## Phenylacetylglutamic acid

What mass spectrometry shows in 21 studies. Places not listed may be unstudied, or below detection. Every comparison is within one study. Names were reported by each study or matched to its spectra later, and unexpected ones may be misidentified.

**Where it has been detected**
* blood plasma (Homo sapiens); 10 studies
* blood serum (Homo sapiens); 4 studies
* urine (Homo sapiens); 3 studies
* feces (Homo sapiens); 2 studies
* meconium (Homo sapiens); 1 study
* cecal content (Mus musculus); 1 study
* brain (Mus musculus); 1 study
* blood serum (Rattus norvegicus); 1 study

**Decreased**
* acute GvHD onset vs no GvHD, both after allogeneic stem cell transplant — EDTA blood plasma of adults — 3.4× (n=12)
* transplant recipients at acute GvHD onset vs healthy sibling donors — EDTA blood plasma of adults — 3× (n=12)
* postnatal day 56 vs postnatal day 21, vehicle-treated — mid-brain segment including basal ganglia of C57BL/6 mice — 6.9× (n=6)